Malic acid (entries 1 to 240 of 961)

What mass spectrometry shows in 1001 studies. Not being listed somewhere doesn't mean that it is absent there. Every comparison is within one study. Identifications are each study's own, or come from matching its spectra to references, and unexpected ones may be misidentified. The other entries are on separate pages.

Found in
feces (Mus musculus)  49 studies
blood serum (Mus musculus)  48 studies
blood plasma (Homo sapiens)  45 studies
feces (Homo sapiens)  42 studies
blood serum (Homo sapiens)  37 studies
liver (Mus musculus)  36 studies
blood plasma (Mus musculus)  19 studies
cecal contents (Mus musculus)  15 studies
urine (Homo sapiens)  14 studies
colon contents (Mus musculus)  13 studies
blood serum (Rattus norvegicus)  12 studies
rumen fluid (Bos taurus)  10 studies
heart (Mus musculus)  10 studies
brain (Mus musculus)  10 studies
blood (Homo sapiens)  8 studies
leaf (Arabidopsis thaliana)  7 studies
milk (Bos taurus)  7 studies
cultured cells (Escherichia coli)  7 studies
cultured cells (Staphylococcus aureus)  7 studies
liver (Rattus norvegicus)  6 studies
cultured cells (Saccharomyces cerevisiae)  6 studies
blood serum (Bos taurus)  5 studies
cecal contents (Gallus gallus)  5 studies
saliva (Homo sapiens)  5 studies
hippocampus (Mus musculus)  5 studies
bone marrow-derived macrophages (Mus musculus)  5 studies
colon (Mus musculus)  5 studies
cultured cells (Salmonella enterica)  5 studies
root (Arabidopsis thaliana)  4 studies
cultured cells (Chlamydomonas reinhardtii)  4 studies
head (Drosophila melanogaster)  4 studies
RAW264.7 cells (Mus musculus)  4 studies
intestinal contents (Mus musculus)  4 studies
gastrocnemius muscle (Mus musculus)  4 studies
leaf (Nicotiana tabacum)  4 studies
blood plasma (Rattus norvegicus)  4 studies
blood serum (Sus scrofa)  4 studies
leaf (Camellia sinensis)  3 studies
cultured cells (Candida albicans)  3 studies
larva (Danio rerio)  3 studies
MDA-MB-231 cells (Homo sapiens)  3 studies
AGS cells (Homo sapiens)  3 studies
breast milk (Homo sapiens)  3 studies
red blood cells (Homo sapiens)  3 studies
cultured cells (Klebsiella pneumoniae)  3 studies
cerebral cortex (Mus musculus)  3 studies
bone marrow-derived dendritic cells (Mus musculus)  3 studies
placenta (Mus musculus)  3 studies
kidney (Mus musculus)  3 studies
longissimus dorsi muscle (Ovis aries)  3 studies
cecal contents (Rattus norvegicus)  3 studies
feces (Rattus norvegicus)  3 studies
cultured cells (Schizosaccharomyces pombe)  3 studies
leaf (Solanum lycopersicum)  3 studies
tuber (Solanum tuberosum)  3 studies
berry (Vitis vinifera)  3 studies
hindgut (Apis mellifera)  2 studies
leaf (Arabidopsis thaliana with Pseudomonas syringae)  2 studies
shoot (Arabidopsis thaliana)  2 studies
seed (Arabidopsis thaliana)  2 studies
mycelium (Aspergillus fumigatus)  2 studies
feces (Bos taurus)  2 studies
rectal contents (Bos taurus)  2 studies
cultured cells (Candida glabrata)  2 studies
blood serum (Capra hircus)  2 studies
cultured cells (Chlorella sp.)  2 studies
intestinal contents (Cyprinus carpio)  2 studies
hepatopancreas (Eriocheir sinensis)  2 studies
blood serum (Gallus gallus)  2 studies
root (Glycine max)  2 studies
HEK293 cells (Homo sapiens)  2 studies
liver (Homo sapiens)  2 studies
nasal lavage fluid (Homo sapiens)  2 studies
U2OS cells (Homo sapiens)  2 studies
A549 cells (Homo sapiens)  2 studies
THP-1 cells (Homo sapiens)  2 studies
HepG2 cells (Homo sapiens)  2 studies
intestinal contents (Larimichthys crocea)  2 studies
root (Medicago sativa)  2 studies
cultured cells (Microcystis aeruginosa)  2 studies
lung (Mus musculus)  2 studies
brown adipocytes (Mus musculus)  2 studies
testis (Mus musculus)  2 studies
stomach (Mus musculus)  2 studies
tumor-associated macrophages (Mus musculus)  2 studies
skeletal muscle (Mus musculus)  2 studies
liver tumor (Mus musculus)  2 studies
urine (Mus musculus)  2 studies
immortalized bone marrow-derived macrophages (Mus musculus)  2 studies
quadriceps muscle (Mus musculus)  2 studies
embryonic fibroblasts (Mus musculus)  2 studies
liver (Oncorhynchus mykiss)  2 studies
seed (Oryza sativa)  2 studies
grain (Oryza sativa)  2 studies
blood plasma (Ovis aries)  2 studies
blood serum (Ovis aries)  2 studies
cultured cells (Pseudomonas aeruginosa)  2 studies
esophagus (Rattus norvegicus)  2 studies
kidney (Rattus norvegicus)  2 studies
urine (Rattus norvegicus)  2 studies
cultured cells (Streptococcus pneumoniae)  2 studies
biceps femoris muscle (Sus scrofa)  2 studies
feces (Sus scrofa)  2 studies
colon contents (Sus scrofa)  2 studies
milk (Sus scrofa)  2 studies
cultured cells (Synechococcus sp.)  2 studies
leaf (Triticum aestivum)  2 studies
bloodstream form (Trypanosoma brucei)  2 studies
leaf (Vitis vinifera)  2 studies
agricultural soil (microbial community)  2 studies
rhizosphere soil (microbial community with Salix matsudana)  2 studies
forest soil (microbial community)  2 studies
bark (Acacia mearnsii)  1 study
whey (Acetobacter fabarum with Lactococcus lactis with Bos taurus)  1 study
whey (Acetobacter ghanensis with Lactococcus lactis with Bos taurus)  1 study
mycelium (Acrophialophora levis)  1 study
intestinal contents (Acrossocheilus fasciatus)  1 study
salivary gland (Aedes aegypti)  1 study
whole body minus foot (Aequiyoldia eightsii)  1 study
cultured cells (Aeromonas veronii)  1 study
leaf (Agave americana)  1 study
skin (Ahaetulla prasina)  1 study
cultured cells (Alexandrium pacificum)  1 study
cultured cells (Alexandrium sp.)  1 study
leaf (Amaranthus caudatus)  1 study
seed (Amaranthus caudatus)  1 study
leaf (Amaranthus cruentus)  1 study
seed (Amaranthus cruentus)  1 study
leaf (Amaranthus hypochondriacus)  1 study
seed (Amaranthus hypochondriacus)  1 study
cultured cells (Amphidinium sp.)  1 study
feces (Andrias davidianus)  1 study
larva (Anisakis simplex)  1 study
adult female (Anopheles gambiae)  1 study
embryo (Anopheles gambiae)  1 study
brain (Apis mellifera)  1 study
abdomen (Apis mellifera)  1 study
leaf (Arabidopsis lyrata)  1 study
leaf (Arabidopsis thaliana with Botrytis cinerea)  1 study
seedling (Arabidopsis thaliana)  1 study
cell suspension culture (Arabidopsis thaliana)  1 study
aerial parts (Arabidopsis thaliana)  1 study
root (Arachis hypogaea)  1 study
shoot (Arachis hypogaea)  1 study
conidia (Aspergillus nidulans)  1 study
thallus (Asterella gracilis)  1 study
thallus (Athalamia hyalina)  1 study
polyp (Aurelia coerulea)  1 study
polyp (Aurelia coerulea with Bacillus paramycoides)  1 study
fruiting body (Auricularia heimuer)  1 study
cultured cells (Auxenochlorella pyrenoidosa)  1 study
leaf (Avena sativa)  1 study
grain (Avena sativa)  1 study
cultured cells (Bacillus siamensis)  1 study
cultured cells (Bacteria)  1 study
taproot (Beta vulgaris)  1 study
brain (Bombus terrestris)  1 study
hemolymph (Bombus terrestris)  1 study
midgut (Bombyx mori)  1 study
whole organism (Bombyx mori)  1 study
whole larva (Bombyx mori)  1 study
liver (Bos grunniens)  1 study
rumen fluid (Bos grunniens)  1 study
milk (Bos grunniens)  1 study
jejunum (Bos grunniens)  1 study
jejunum (Bos grunniens with Escherichia coli)  1 study
jejunum (Bos grunniens with Escherichia coli with Pediococcus pentosaceus)  1 study
liver (Bos taurus)  1 study
rumen epithelium (Bos taurus)  1 study
blood plasma (Bos taurus)  1 study
MDBK cells (Bos taurus)  1 study
jejunal contents (Bos taurus)  1 study
colostrum (Bos taurus)  1 study
urine (Bos taurus)  1 study
mammary gland (Bos taurus)  1 study
mammary epithelial cells (Bos taurus)  1 study
leaf (Bougainvillea spectabilis)  1 study
mesophyll cells (Brassica napus)  1 study
guard cells (Brassica napus)  1 study
shoot (Brassica napus)  1 study
leaf (Brassica oleracea with Xanthomonas campestris)  1 study
root (Brassica rapa)  1 study
milk (Bubalus bubalis)  1 study
L4/young adult (Caenorhabditis elegans)  1 study
young adult (Caenorhabditis elegans)  1 study
copepodite (Calanus helgolandicus with Calanus finmarchicus)  1 study
leaf (Camelina sativa)  1 study
milk (Camelus bactrianus)  1 study
ovary (Canis lupus familiaris)  1 study
blood serum (Canis lupus familiaris)  1 study
blood plasma (Canis lupus familiaris)  1 study
inflorescence (Cannabis sativa)  1 study
blood plasma (Capra hircus)  1 study
skeletal muscle (Capra hircus)  1 study
skin (Capra hircus)  1 study
rectal contents (Capra hircus)  1 study
rumen fluid (Capra hircus)  1 study
milk (Capra hircus)  1 study
ovary (Capra hircus)  1 study
uterus (Capra hircus)  1 study
pericarp (Capsicum annuum)  1 study
seed (Capsicum annuum)  1 study
placenta (Capsicum annuum)  1 study
calyx (Capsicum annuum)  1 study
fruit stalk (Capsicum annuum)  1 study
shoot apical meristem (Carica papaya)  1 study
feces (Cervus elaphus)  1 study
antler tip mesenchyme (Cervus nippon)  1 study
cultured cells (Chaetoceros affinis)  1 study
cultured cells (Chaetoceros sp.)  1 study
seed (Chenopodium quinoa)  1 study
leaf (Chimonobambusa quadrangularis)  1 study
cultured cells (Chlorella)  1 study
Vero cells (Chlorocebus aethiops)  1 study
plant-based burger (Cicer arietinum with Beta vulgaris with Daucus carota with Allium cepa with Allium sativum with Avena sativa with Manihot esculenta)  1 study
fruit pith (Citrus reticulata)  1 study
pistil (Clematis)  1 study
cultured cells (Comamonas testosteroni)  1 study
visceral mass (Corbicula fluminea)  1 study
sperm (Crassostrea gigas)  1 study
oocytes (Crassostrea gigas)  1 study
whole plant (Cremastra appendiculata)  1 study
CHO cells (Cricetulus griseus)  1 study
needle (Cryptomeria fortunei)  1 study
leaf (Cucumis sativus)  1 study
hypocotyl (Cucurbita moschata)  1 study
root (Cucurbita pepo)  1 study
hindgut (Cyprinus carpio)  1 study
hindgut (Cyprinus carpio with Aeromonas hydrophila)  1 study
larva (Danio rerio with Streptococcus pneumoniae)  1 study
intestine (Danio rerio)  1 study
mycelium (Diaporthe nobilis with Bacillus velezensis)  1 study
tuber (Dioscorea polystachya)  1 study
bulbil (Dioscorea polystachya)  1 study
cultured cells (Ditylum sp.)  1 study
whole body (Drosophila melanogaster)  1 study
hemolymph (Drosophila melanogaster)  1 study
muscle (Drosophila melanogaster)  1 study
cultured cells (Dunaliella sp.)  1 study
cultured cells (Edwardsiella tarda)  1 study